## Isoquercitrin

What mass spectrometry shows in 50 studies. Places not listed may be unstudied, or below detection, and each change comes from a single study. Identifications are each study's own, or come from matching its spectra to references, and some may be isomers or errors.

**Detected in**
- leaf (Camellia sinensis) [2 studies]
- seed (Chenopodium quinoa) [2 studies]
- fruit and vegetable juice (Malus domestica with Brassica oleracea with Rubus fruticosus with Citrus aurantiifolia with Zingiber officinale) [2 studies]
- wine (Vitis vinifera) [2 studies]
- hindgut (Apis mellifera) [1 study]
- rosette (Arabidopsis thaliana) [1 study]
- flower (Arabidopsis thaliana) [1 study]
- whole organism (Bombyx mori) [1 study]
- leaf (Bougainvillea spectabilis) [1 study]
- inflorescence (Cannabis sativa) [1 study]
- seed (Chenopodium album) [1 study]
- seed (Chenopodium formosanum) [1 study]
- fruit pith (Citrus reticulata) [1 study]
- whole plant (Cremastra appendiculata) [1 study]
- flower (Dendrobium officinale) [1 study]
- tuber (Dioscorea polystachya) [1 study]
- root (Fragaria x ananassa) [1 study]
- fruit (Fragaria x ananassa) [1 study]
- fruit (Fragaria × ananassa) [1 study]
- leaf (Ginkgo biloba) [1 study]
- leaf (Kandelia obovata) [1 study]
- leaf (Nicotiana tabacum with Bacillus velezensis) [1 study]
- flower (Oldenlandia corymbosa) [1 study]
- fruit (Oldenlandia corymbosa) [1 study]
- leaf (Oldenlandia corymbosa) [1 study]
- flower (Oldenlandia diffusa) [1 study]
- fruit (Oldenlandia diffusa) [1 study]
- leaf (Oldenlandia diffusa) [1 study]
- stem (Oldenlandia diffusa) [1 study]
- seedling shoot (Oryza sativa) [1 study]
- root (Peucedanum praeruptorum) [1 study]
- stem (Peucedanum praeruptorum) [1 study]
- leaf (Peucedanum praeruptorum) [1 study]
- fruit (Peucedanum praeruptorum) [1 study]
- in vitro shoots (Populus nigra) [1 study]
- stem (Prunus mume) [1 study]
- stem (Prunus mume with Prunus persica) [1 study]
- callus (Rhododendron bailiense) [1 study]
- petal (Rosa chinensis) [1 study]
- bark (Salix integra) [1 study]
- bark (Salix miyabeana) [1 study]
- flower (Salix songarica) [1 study]
- leaf (Salix songarica) [1 study]
- bark (Salix × jiangsuensis) [1 study]
- shoot (Secale cereale) [1 study]
- fruit (Solanum lycopersicum) [1 study]
- shoot (Solanum tuberosum) [1 study]
- leaf (Solanum tuberosum) [1 study]
- colon contents (Sus scrofa) [1 study]
- seed (Vicia faba) [1 study]
- leaf (Vitex negundo) [1 study]
- flower (Vitex negundo) [1 study]
- stem (Vitex negundo) [1 study]
- grape juice (Vitis labrusca) [1 study]
- leaf (Vitis vinifera) [1 study]
- berry (Vitis vinifera) [1 study]
- pasture forage (microbial community) [1 study]
- fermented vegetable (microbial community with Brassica napus with Allium chrysanthum) [1 study]

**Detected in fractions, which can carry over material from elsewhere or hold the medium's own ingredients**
- flower, culture medium (Dendrobium officinale) [1 study]
- leaf, nanovesicles (Eruca vesicaria subsp. sativa) [1 study]
- root, root exudate (Prunus persica) [1 study]

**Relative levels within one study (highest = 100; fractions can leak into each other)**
- Vitex negundo: leaf 100, flower 4, stem 3
- Vitex negundo: leaf 100, stem 12, flower 11

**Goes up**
- light (14 h light/10 h dark, 40 days) vs continuous darkness [seedling-derived callus of Rhododendron bailiense]: 3.5× (n=6)
- Yulin Tong Bu formula vs no treatment, both in PCOS model mice [feces of female C57BL/6 mice]: 17× (n=6)
- white vs full red stage, FaCMT3 mutant fruit [fruit of cultivated strawberry (Fragaria x ananassa 'Benihoppe')]: 9.2× (n=6)
- black rice varieties vs red rice varieties [mature unmilled grains of Asian rice (Oryza sativa) varieties]: 64× (n=24)
- high light vs control light, 24 h [leaf rosettes of soil-grown Arabidopsis thaliana Columbia plants]: 2.5× (n=3)
- high light vs control light, 48 h [leaf rosettes of soil-grown Arabidopsis thaliana Columbia plants]: 3.2× (n=3)
- fruiting vs vegetative stage (stem) [stems of Peucedanum praeruptorum plants]: 6.2× (n=3)

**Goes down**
- PCOS model (high-fat diet + DHEA) vs normal chow + vehicle [feces of female C57BL/6 mice]: 9.2× (n=5)
- fermentation day 5 vs day 0 [Huang Suan fermented vegetable made from young rapeseed pods and Allium chrysanthum]: 6.8× (n=3)
- fermentation day 10 vs day 0 [Huang Suan fermented vegetable made from young rapeseed pods and Allium chrysanthum]: 13× (n=3)
- fermentation day 15 vs day 0 [Huang Suan fermented vegetable made from young rapeseed pods and Allium chrysanthum]: 10× (n=3)
- fermentation day 20 vs day 0 [Huang Suan fermented vegetable made from young rapeseed pods and Allium chrysanthum]: 31× (n=3)
- 45 vs 30 days after anthesis, vegetable cultivar TongCanXian No.7 [developing seeds of Vicia faba]: 500× (n=6)

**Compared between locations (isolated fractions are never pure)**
- flower vs leaf [Oldenlandia corymbosa]: 11× higher (n=6)
- flower vs leaf [Oldenlandia diffusa]: 1.6× higher (n=6)
- flower vs stem [Vitex negundo]: 1.7× higher (n=3)
- flower vs leaf [Vitex negundo]: 9× lower (n=3)
- fruit vs flower [Oldenlandia corymbosa]: 8.8× lower (n=6)
- fruit vs flower [Oldenlandia diffusa]: 2.3× lower (n=6)
- leaf vs root [Oldenlandia corymbosa]: quantified only in O. corymbosa leaf (n=6)
- leaf vs root [Oldenlandia diffusa]: quantified only in O. diffusa leaf (n=6)
- stem vs root [Oldenlandia corymbosa]: quantified only in O. corymbosa stem (n=6)
- stem vs root [Oldenlandia diffusa]: quantified only in O. diffusa stem (n=6)
- stem vs leaf [Vitex negundo]: 8.1× lower (n=3)